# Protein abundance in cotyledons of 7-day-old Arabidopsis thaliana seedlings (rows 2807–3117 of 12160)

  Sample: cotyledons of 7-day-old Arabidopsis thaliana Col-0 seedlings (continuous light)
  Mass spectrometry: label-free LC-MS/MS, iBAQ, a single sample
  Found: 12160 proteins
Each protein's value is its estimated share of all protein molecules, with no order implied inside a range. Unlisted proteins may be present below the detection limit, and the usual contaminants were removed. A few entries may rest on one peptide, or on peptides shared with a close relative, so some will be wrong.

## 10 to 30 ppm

| Gene | Accession | Description |
| --- | --- | --- |
| AAE17 | F4KBF3 | Probable acyl-activating enzyme 17, peroxisomal |
| AAE5 | Q9FFE6 | Probable acyl-activating enzyme 5, peroxisomal |
| ABC1K3 | Q9MA15 | Protein ACTIVITY OF BC1 COMPLEX KINASE 3, chloroplastic |
| ABCB25 | Q9LVM1 | ABC transporter B family member 25, mitochondrial |
| ABCC1 | Q9C8G9 | ABC transporter C family member 1 |
| ABCC14 | Q9LZJ5 | ABC transporter C family member 14 |
| ABCG12 | Q9C8K2 | ABC transporter G family member 12 |
| ACA8 | Q9LF79 | Calcium-transporting ATPase 8, plasma membrane-type |
| ADT6 | Q9SGD6 | Arogenate dehydratase/prephenate dehydratase 6, chloroplastic |
| AIR3 | Q9ZSP5 | Subtilisin-like protease SBT5.3 |
| AKR4C8 | O80944 | Aldo-keto reductase family 4 member C8 |
| ANNAT7 | Q9LX07 | Annexin D7 |
| AP2M | O23140 | AP-2 complex subunit mu |
| APX6 | Q8GY91 | Putative L-ascorbate peroxidase 6 |
| ARAC5 | Q38937 | Rac-like GTP-binding protein ARAC5 |
| ARASP | O80885 | Membrane metalloprotease ARASP, chloroplastic |
| ARC6 | Q9FIG9 | Protein ACCUMULATION AND REPLICATION OF CHLOROPLASTS 6, chloroplastic |
| ARGAH1 | P46637 | Arginase 1, mitochondrial |
| ARP7 | Q8L4Y5 | Actin-related protein 7 |
| At1g03350 | AT1G03350 | BSD domain-containing protein |
| At1g04680 | Q940Q1 | Probable pectate lyase 1 |
| At1g06900 | F4HNU6 | Nardilysin-like |
| At1g08530 | AT1G08530 | Chitinase-like protein |
| At1g14450 | Q9M9R9 | NADH dehydrogenase [ubiquinone] 1 beta subcomplex subunit 3-B |
| At1g18440 | Q8GW64 | Peptidyl-tRNA hydrolase, chloroplastic |
| At1g21080 | AT1G21080 | At1g21080/T22I11_9 |
| At1g21770 | AT1G21770 | Acyl-CoA N-acyltransferases (NAT) superfamily protein |
| At1g22850 | AT1G22850 | (thale cress) hypothetical protein |
| At1g23600 | AT1G23600 | Expressed protein |
| At1g27385 | AT1G27385 | Uncharacterized protein At1g27385 |
| At1g28350 | F4HWL4 | Tyrosine--tRNA ligase 2, cytoplasmic |
| At1g28670 | Q38894 | GDSL esterase/lipase At1g28670 |
| At1g29530 | AT1G29530 | At1g29530 |
| At1g30470 | AT1G30470 | SIT4 phosphatase-associated family protein |
| At1g31730 | Q8L7A9 | AP-4 complex subunit epsilon |
| At1g32160 | AT1G32160 | At1g32160/F3C3_6 |
| At1g33490 | AT1G33490 | E3 ubiquitin-protein ligase |
| At1g33780 | AT1G33780 | Electron transporter, putative (DUF179) |
| At1g34420 | AT1G34420 | Protein kinase domain-containing protein |
| At1g43690 | AT1G43690 | Uncharacterized protein At1g43690 |
| At1g44820 | AT1G44820 | At1g44820 |
| AT1G45688 | AT1G45688 |  |
| At1g47710 | Q9S7T8 | Serpin-ZX |
| At1g51060 | Q9C681 | Probable histone H2A.1 |
| At1g51160 | AT1G51160 | Trafficking protein particle complex subunit |
| At1g51650 | Q96253 | ATP synthase subunit epsilon, mitochondrial |
| At1g53070 | Q9LNN2 | Lectin-like protein At1g53070 |
| At1g64430 | AT1G64430 | AT1G64430 protein |
| At1g65010 | F4I8B9 | Putative WEB family protein At1g65010, chloroplastic |
| At1g67950 | AT1G67950 | RRM domain-containing protein |
| At1g73885 | AT1G73885 | AT-rich interactive domain protein |
| At1g78260 | AT1G78260 | RNA-binding (RRM/RBD/RNP motifs) family protein |
| At1g79010 | Q42599 | NADH dehydrogenase [ubiquinone] iron-sulfur protein 8-A, mitochondrial |
| At1g79720 | AT1G79720 | (thale cress) hypothetical protein |
| At2g01755 | AT2G01755 | DUF7734 domain-containing protein |
| At2g03980 | Q9SIF5 | GDSL esterase/lipase At2g03980 |
| At2g22795 | AT2G22795 | Uncharacterized protein |
| At2g25670 | AT2G25670 | (thale cress) hypothetical protein |
| At2g25950 | AT2G25950 | PITH domain protein (DUF1000) |
| At2g26230 | O04420 | Uricase |
| At2g29300 | Q42182 | Tropinone reductase homolog At2g29300 |
| At2g33410 | AT2G33410 | RRM domain-containing protein |
| At2g34560 | AT2G34560 | (thale cress) hypothetical protein |
| At2g41040 | Q0WPT7 | Uncharacterized methyltransferase At2g41040, chloroplastic |
| At2g44230 | AT2G44230 | At2g44230/F4I1.4 |
| At3g01060 | AT3G01060 | Lysine-tRNA ligase |
| At3g01850 | AT3G01850 | Ribulose-phosphate 3-epimerase |
| At3g03070 | Q9M9M6 | NADH dehydrogenase [ubiquinone] iron-sulfur protein 6, mitochondrial |
| At3g03270 | AT3G03270 | (thale cress) hypothetical protein |
| At3g04780 | Q9SQZ9 | PITH domain-containing protein At3g04780 |
| AT3G05000 | AT3G05000 |  |
| At3g05600 | AT3G05600 | soluble epoxide hydrolase |
| At3g07568 | AT3G07568 | (thale cress) hypothetical protein |
| At3g09860 | AT3G09860 | Uncharacterized protein |
| AT3G11070 | AT3G11070 |  |
| AT3G11450 | AT3G11450 |  |
| At3g11560 | AT3G11560 | Uncharacterized protein At3g11560 |
| At3g13560 | Q94CD8 | Glucan endo-1,3-beta-glucosidase 4 |
| At3g15900 | AT3G15900 | (thale cress) hypothetical protein |
| At3g16190 | Q93Z51 | Probable inactive nicotinamidase At3g16190 |
| At3g19810 | Q9LT27 | Large ribosomal RNA subunit accumulation protein YCED homolog 1, chloroplastic |
| At3g25680 | AT3G25680 | SLH domain protein |
| At3g26085 | AT3G26085 | CAAX amino terminal protease family protein |
| At3g28270 | Q9LHD9 | UPF0496 protein At3g28270 |
| At3g28760 | AT3G28760 | 3-dehydroquinate synthase |
| At3g52920 | AT3G52920 | Uncharacterized protein At3g52920 |
| At3g53470 | AT3G53470 | 2,3-bisphosphoglycerate-independent phosphoglycerate mutase |
| At3g53560 | AT3G53560 | Uncharacterized protein |
| At3g60340 | AT3G60340 | Palmitoyl-protein thioesterase 1 |
| At3g61200 | AT3G61200 | Thioesterase domain-containing protein |
| At3g62550 | AT3G62550 | Adenine nucleotide alpha hydrolases-like superfamily protein |
| At4g00585 | AT4G00585 | Transmembrane protein |
| At4g01037 | A0MFS5 | Protein WHAT'S THIS FACTOR 1 homolog, chloroplastic |
| At4g01897 | AT4G01897 | At4g01897 |
| At4g02370 | AT4G02370 | AT4g02370 protein |
| At4g02725 | AT4G02725 | At4g02725 |
| At4g03130 | AT4G03130 | BRCT domain-containing DNA repair protein |
| At4g03200 | AT4G03200 | Uncharacterized protein At4g03200 |
| At4g08280 | AT4G08280 | Glutaredoxin-like protein |
| At4g09750 | AT4G09750 | NAD(P)-binding Rossmann-fold superfamily protein |
| At4g12130 | Q8L733 | Putative transferase At4g12130, mitochondrial |
| At4g12590 | AT4G12590 | ER membrane protein complex subunit 3 |
| At4g13180 | AT4G13180 | Uncharacterized protein |
| At4g13720 | Q8L968 | Inosine triphosphate pyrophosphatase |
| At4g14100 | Q67YC9 | Uncharacterized protein At4g14100 |
| AT4G169907 | AT4G169907 |  |
| At4g18970 | Q93YW8 | GDSL esterase/lipase At4g18970 |
| At4g20830 | Q9SVG4 | Berberine bridge enzyme-like 19 |
| At4g23530 | AT4G23530 | ROH1, putative (DUF793) |
| At4g24130 | AT4G24130 | (thale cress) hypothetical protein |
| At4g26910 | Q8H107 | Dihydrolipoyllysine-residue succinyltransferase component of 2-oxoglutarate dehydrogenase complex 2, mitochondrial |
| At4g27585 | AT4G27585 | Band 7 domain-containing protein |
| At4g32930 | AT4G32930 | Uncharacterized protein |
| At4g33480 | AT4G33480 | At4g33480 |
| At4g33640 | Q8LBN7 | Costars family protein At4g33640 |
| At4g36390 | Q8H0V1 | CDK5RAP1-like protein |
| At5g03345 | Q2HIM5 | Membrane magnesium transporter |
| At5g03460 | AT5G03460 | (thale cress) hypothetical protein |
| At5g05670 | AT5G05670 | Signal recognition particle receptor subunit beta |
| At5g11330 | AT5G11330 | FAD-binding domain-containing protein |
| At5g11900 | AT5G11900 | Translation machinery-associated protein 22 |
| At5g16810 | AT5G16810 | Protein kinase domain-containing protein |
| AT5G17070 | AT5G17070 |  |
| At5g18970 | AT5G18970 | (thale cress) hypothetical protein |
| AT5G22340 | AT5G22340 |  |
| At5g48020 | AT5G48020 | 2-oxoglutarate (2OG) and Fe(II)-dependent oxygenase superfamily protein |
| AT5G51400 | AT5G51400 |  |
| At5g53620 | AT5G53620 | DUF7725 domain-containing protein |
| At5g53860 | AT5G53860 | Uncharacterized protein At5g53860 |
| At5g55530 | AT5G55530 | (thale cress) hypothetical protein |
| At5g57460 | AT5G57460 | AT5G57460 protein |
| At5g62930 | Q9FM04 | GDSL esterase/lipase At5g62930 |
| At5g64380 | AT5G64380 | fructose-bisphosphatase |
| At5g65750 | AT5G65750 | 2-oxoglutarate dehydrogenase, E1 component |
| At5g66090 | AT5G66090 | Cell wall integrity/stress response component |
| ATR2 | Q9SUM3 | NADPH--cytochrome P450 reductase 2 |
| AZI1 | Q9SU35 | pEARLI1-like lipid transfer protein 1 |
| BASS4 | F4IZC4 | Probable sodium/metabolite cotransporter BASS4, chloroplastic |
| BCE2 | Q9M7Z1 | Lipoamide acyltransferase component of branched-chain alpha-keto acid dehydrogenase complex, mitochondrial |
| BETAA-AD | Q9LDK9 | Beta-adaptin-like protein A |
| BIO2 | P54967 | Biotin synthase, mitochondrial |
| BOB1 | Q9LV09 | Protein BOBBER 1 |
| BPA1 | Q9LFD5 | Binding partner of ACD11 1 |
| BRR2A | Q9SYP1 | DExH-box ATP-dependent RNA helicase DExH12 |
| CBC2 | Q9FGB1 | Serine/threonine-protein kinase 52 |
| CBSDUF1 | Q67XQ0 | DUF21 domain-containing protein At4g14240 |
| CCT6A | Q9M888 | T-complex protein 1 subunit zeta 1 |
| CDA1 | O65896 | Cytidine deaminase 1 |
| CEP3 | Q9STL5 | KDEL-tailed cysteine endopeptidase CEP3 |
| CFIS2 | Q8GXS3 | Pre-mRNA cleavage factor Im 25 kDa subunit 2 |
| CIA1 | O80990 | Protein CIA1 |
| CIPK25 | Q8W1D5 | CBL-interacting serine/threonine-protein kinase 25 |
| CKA2 | Q08466 | Casein kinase II subunit alpha-2 |
| CLPD | P42762 | Chaperone protein ClpD, chloroplastic |
| COR47 | P31168 | Dehydrin COR47 |
| COV1 | F4IUE7 | Protein CONTINUOUS VASCULAR RING 1 |
| CPK11 | Q39016 | Calcium-dependent protein kinase 11 |
| CRP1 | Q8L844 | Pentatricopeptide repeat-containing protein At5g42310, chloroplastic |
| CRR41 | Q9C685 | Protein CHLORORESPIRATORY REDUCTION 41, chloroplastic |
| CRR42 | F4K6X0 | Protein CHLORORESPIRATORY REDUCTION 42, chloroplastic |
| CRRSP55 | Q9LV60 | Cysteine-rich repeat secretory protein 55 |
| CS26 | O22682 | S-sulfo-L-cysteine synthase (O-acetyl-L-serine-dependent), chloroplastic |
| CSI1 | F4IIM1 | Protein CELLULOSE SYNTHASE INTERACTIVE 1 |
| CSLB4 | O80891 | Cellulose synthase-like protein B4 |
| CSLE1 | Q8VZK9 | Cellulose synthase-like protein E1 |
| CSY2 | Q9LXS6 | Citrate synthase 2, peroxisomal |
| CTL1 | Q9MA41 | Chitinase-like protein 1 |
| CUL1 | Q94AH6 | Cullin-1 |
| CYP18-1 | Q9LPC7 | Peptidyl-prolyl cis-trans isomerase CYP18-1 |
| CYP21-4 | Q9C835 | Peptidyl-prolyl cis-trans isomerase CYP21-4 |
| CYP86A2 | O23066 | Cytochrome P450 86A2 |
| DEGP7 | Q8RY22 | Protease Do-like 7 |
| DHAPRD | Q9SCX9 | Glycerol-3-phosphate dehydrogenase [NAD(+)] 1, chloroplastic |
| DRT100 | Q00874 | DNA damage-repair/toleration protein DRT100 |
| E1-BETA-2 | O64688 | Pyruvate dehydrogenase E1 component subunit beta-3, chloroplastic |
| ECHIA | Q6NL24 | Probable enoyl-CoA hydratase 1, peroxisomal |
| ECT2 | Q9LJE5 | YTH domain-containing protein ECT2 |
| EIF4G | Q76E23 | Eukaryotic translation initiation factor 4G |
| EPSIN2 | Q67YI9 | Clathrin interactor EPSIN 2 |
| ERF1-1 | Q39097 | Eukaryotic peptide chain release factor subunit 1-1 |
| ETFA | Q9C6I6 | Electron transfer flavoprotein subunit alpha, mitochondrial |
| ETFB | Q9LSW8 | Electron transfer flavoprotein subunit beta, mitochondrial |
| FAAH | Q7XJJ7 | Fatty acid amide hydrolase |
| FAHD1 | Q93ZE5 | Oxaloacetate tautomerase FAHD1, mitochondrial |
| FATA2 | Q9SV64 | Oleoyl-acyl carrier protein thioesterase 2, chloroplastic |
| FHIT | F4KEV7 | Bifunctional bis(5'-adenosyl)-triphosphatase/adenylylsulfatase FHIT |
| FHY | Q84MD8 | Bifunctional riboflavin kinase/FMN phosphatase |
| FLA18 | Q93W32 | Fasciclin-like arabinogalactan protein 18 |
| FMOGS-OX5 | A8MRX0 | Flavin-containing monooxygenase FMO GS-OX5 |
| FPGS1 | F4K2A1 | Folylpolyglutamate synthase |
| FTSH3 | Q84WU8 | ATP-dependent zinc metalloprotease FTSH 3, mitochondrial |
| FTSHI1 | O22993 | Probable inactive ATP-dependent zinc metalloprotease FTSHI 1, chloroplastic |
| FTSHI5 | F4J3N2 | Probable inactive ATP-dependent zinc metalloprotease FTSHI 5, chloroplastic |
| GAMMA-ADR | Q84K16 | AP-1 complex subunit gamma-1 |
| GPP1 | F4JTE7 | (DL)-glycerol-3-phosphatase 1, mitochondrial |
| GRF8 | P48348 | 14-3-3-like protein G-BOX factor 14 kappa |
| GSTT1 | Q9ZRT5 | Glutathione S-transferase T1 |
| HDA14 | Q941D6 | Histone deacetylase 14, chloroplastic |
| HDT4 | Q9M4T3 | Histone deacetylase HDT4 |
| HISN6A | AT5G10330 |  |
| HISN7 | Q6NPM8 | Bifunctional phosphatase IMPL2, chloroplastic |
| HLB1 | Q9FHY8 | Protein HLB1 |
| HMA1 | Q9M3H5 | Probable cadmium/zinc-transporting ATPase HMA1, chloroplastic |
| HPAT1 | Q8W4E6 | Hydroxyproline O-arabinosyltransferase 1 |
| HSP70-16 | Q9SAB1 | Heat shock 70 kDa protein 16 |
| HSP70-4 | Q9LHA8 | Heat shock 70 kDa protein 4 |
| HSP90-3 | P51818 | Heat shock protein 90-3 |
| IDH2 | P93032 | Isocitrate dehydrogenase [NAD] regulatory subunit 2, mitochondrial |
| IF3-2 | O82234 | Translation initiation factor IF3-2, chloroplastic |
| ILL4 | O04373 | IAA-amino acid hydrolase ILR1-like 4 |
| IPK2b | Q9FLT2 | Inositol polyphosphate multikinase beta |
| ISE2 | B9DFG3 | DExH-box ATP-dependent RNA helicase DExH15 chloroplastic |
| KCS19 | Q9LZ72 | 3-ketoacyl-CoA synthase 19 |
| KIN10 | Q38997 | SNF1-related protein kinase catalytic subunit alpha KIN10 |
| KUA1 | Q9LVS0 | Transcription factor KUA1 |
| LON1 | P93655 | Lon protease homolog 1, mitochondrial |
| LOX1 | Q06327 | Linoleate 9S-lipoxygenase 1 |
| LSM6A | Q9M1Z3 | Sm-like protein LSM6A |
| MCCA | Q42523 | Methylcrotonoyl-CoA carboxylase subunit alpha, mitochondrial |
| MCCB | Q9LDD8 | Methylcrotonoyl-CoA carboxylase beta chain, mitochondrial |
| MGD1 | O81770 | Monogalactosyldiacylglycerol synthase 1, chloroplastic |
| MOCS2 | O22827 | Molybdopterin synthase catalytic subunit |
| MOS11 | Q9LZ08 | Protein MODIFIER OF SNC1 11 |
| MPC3 | Q8LD38 | Mitochondrial pyruvate carrier 3 |
| MPPalpha2 | O04308 | Probable mitochondrial-processing peptidase subunit alpha-2, chloroplastic/mitochondrial |
| MS3 | Q0WNZ5 | 5-methyltetrahydropteroyltriglutamate--homocysteine methyltransferase 3, chloroplastic |
| NAA10 | Q9FKI4 | N-terminal acetyltransferase A complex catalytic subunit NAA10 |
| NAPRT1 | Q8RWM2 | Nicotinate phosphoribosyltransferase 1 |
| ND1 | P92558 | NADH-ubiquinone oxidoreductase chain 1 |
| NFYC9 | Q8L4B2 | Nuclear transcription factor Y subunit C-9 |
| NHL1 | Q9SRN0 | NDR1/HIN1-like protein 1 |
| NRPB3 | Q39211 | DNA-directed RNA polymerases II, IV and V subunit 3 |
| NRPB9B | Q8L5V0 | DNA-directed RNA polymerases II, IV and V subunit 9B |
| NUDT1 | Q9CA40 | Nudix hydrolase 1 |
| OEP21B | Q9FPG2 | Outer envelope pore protein 21B, chloroplastic |
| OR | Q9FKF4 | Protein ORANGE, chloroplastic |
| P4H10 | F4JZ24 | Probable prolyl 4-hydroxylase 10 |
| PAF2 | O23712 | Proteasome subunit alpha type-1-B |
| PANK2 | Q8L5Y9 | Pantothenate kinase 2 |
| PAP29 | Q9FMK9 | Probable inactive purple acid phosphatase 29 |
| PDF1A | Q9FV53 | Peptide deformylase 1A, chloroplastic/mitochondrial |
| PER34 | Q9SMU8 | Peroxidase 34 |
| PES1 | Q9ZVN2 | Phytyl ester synthase 1, chloroplastic |
| PEX22 | Q9LSX7 | Peroxisome biogenesis protein 22 |
| PIRL9 | Q8VYG9 | Plant intracellular Ras-group-related LRR protein 9 |
| PLIM2A | O80839 | LIM domain-containing protein PLIM2a |
| PMAT2 | Q9LRQ8 | Phenolic glucoside malonyltransferase 2 |
| PME51 | Q9LXD9 | Probable pectinesterase/pectinesterase inhibitor 51 |
| PMRT15 | Q8GWT4 | Protein arginine N-methyltransferase 1.5 |
| PP2AB1 | Q38821 | Serine/threonine protein phosphatase 2A 55 kDa regulatory subunit B alpha isoform |
| PP2AB2 | Q39247 | Serine/threonine protein phosphatase 2A 55 kDa regulatory subunit B beta isoform |
| PRP8A | Q9SSD2 | Pre-mRNA-processing-splicing factor 8A |
| PSA3 | Q9M3C6 | Photosystem I assembly factor PSA3, chloroplastic |
| PURU1 | Q93YQ3 | Formyltetrahydrofolate deformylase 1, mitochondrial |
| PVA12 | Q9SHC8 | Vesicle-associated protein 1-2 |
| PYD2 | Q9FMP3 | Dihydropyrimidinase |
| PYRB | P49077 | Aspartate carbamoyltransferase, chloroplastic |
| RABA2A | O04486 | Ras-related protein RABA2a |
| RABB1B | Q38922 | Ras-related protein RABB1b |
| RBP47A | F4I3B3 | Polyadenylate-binding protein RBP47A |
| RBSK | A1A6H3 | Ribokinase |
| RBX1A | Q940X7 | RING-box protein 1a |
| RER3 | Q9C9Z2 | Protein RETICULATA-RELATED 3, chloroplastic |
| RH37 | Q84W89 | DEAD-box ATP-dependent RNA helicase 37 |
| RHIP1 | Q84K90 | RGS1-HXK1-interacting protein 1 |
| RHM3 | Q9LH76 | Trifunctional UDP-glucose 4,6-dehydratase/UDP-4-keto-6-deoxy-D-glucose 3,5-epimerase/UDP-4-keto-L-rhamnose-reductase RHM3 |
| RIBA3 | Q9FN89 | Monofunctional riboflavin biosynthesis protein RIBA 3, chloroplastic |
| RKL1 | Q9LP77 | Probable inactive receptor kinase At1g48480 |
| RLPH2 | Q9SR62 | Tyrosine-protein phosphatase RLPH2 |
| RPI2 | Q9ZU38 | Probable ribose-5-phosphate isomerase 2 |
| RPN9B | Q8GYA6 | 26S proteasome non-ATPase regulatory subunit 13 homolog B |
| RPP1A | Q8LCW9 | Large ribosomal subunit protein P1w |
| RPP1C | Q8LEQ0 | Large ribosomal subunit protein P1y |
| RPS11B | O65569 | Small ribosomal subunit protein uS17y |
| SBT1.6 | O49607 | Subtilisin-like protease SBT1.6 |
| SDR2b | Q9ZUH5 | Short-chain dehydrogenase/reductase 2b |
| SGT1A | Q9SUR9 | Protein SGT1 homolog A |
| sks17 | AT5G66920 |  |
| SNAT2 | Q9C666 | GCN5-related N-acetyltransferase 1, chloroplastic |
| SOT11 | Q8RV79 | Cytosolic sulfotransferase 11 |
| STT3A | Q93ZY3 | Dolichyl-diphosphooligosaccharide--protein glycosyltransferase subunit STT3A |
| SUC1 | Q39232 | Sucrose transport protein SUC1 |
| SYP71 | Q9SF29 | Syntaxin-71 |
| TFCB | Q67Z52 | Tubulin-folding cofactor B |
| TGD3 | Q9AT00 | Protein TRIGALACTOSYLDIACYLGLYCEROL 3, chloroplastic |
| TH2 | F4KFT7 | Bifunctional TH2 protein, mitochondrial |
| TIM22-2 | Q94EH2 | Chloroplastic import inner membrane translocase subunit TIM22-2 |
| TMN11 | Q9FYQ8 | Transmembrane 9 superfamily member 11 |
| TOM20-2 | P82873 | Mitochondrial import receptor subunit TOM20-2 |
| TOM5 | Q9SD80 | Mitochondrial import receptor subunit TOM5 homolog |
| TOPP2 | P48482 | Serine/threonine-protein phosphatase PP1 isozyme 2 |
| TRM112A | Q8LFJ5 | Multifunctional methyltransferase subunit TRM112 homolog A |
| TS2 | Q9SSP5 | Threonine synthase 2, chloroplastic |
| TTL | Q9LVM5 | Uric acid degradation bifunctional protein TTL |
| U2A' | P43333 | U2 small nuclear ribonucleoprotein A' |
| UBA2C | Q9LKA4 | UBP1-associated protein 2C |
| UBC6 | P42750 | Ubiquitin-conjugating enzyme E2 6 |
| UBP1B | Q9LQI9 | Oligouridylate-binding protein 1B |
| UFD1 | AT2G21270 |  |
| UGD3 | Q9LF33 | UDP-glucose 6-dehydrogenase 3 |
| UGT71B7 | Q9LSY5 | UDP-glycosyltransferase 71B7 |
| UKL2 | Q9LK34 | Uridine/cytidine kinase UKL1, chloroplastic |
| UPF1 | Q9FJR0 | Regulator of nonsense transcripts 1 homolog |
| USP | Q9C5I1 | UDP-sugar pyrophosphorylase |
| UXS1 | Q8VZC0 | UDP-glucuronic acid decarboxylase 1 |
| VAMP714 | Q9FMR5 | Vesicle-associated membrane protein 714 |
| VHA-a2 | Q9SJT7 | V-type proton ATPase subunit a2 |
| VHA-B2 | Q9SZN1 | V-type proton ATPase subunit B2 |
| VIK | Q9XI87 | Serine/threonine-protein kinase VIK |
| VPS33 | Q94KJ7 | Vacuolar protein-sorting-associated protein 33 homolog |
| ycf2-A | P56786 | Protein Ycf2 |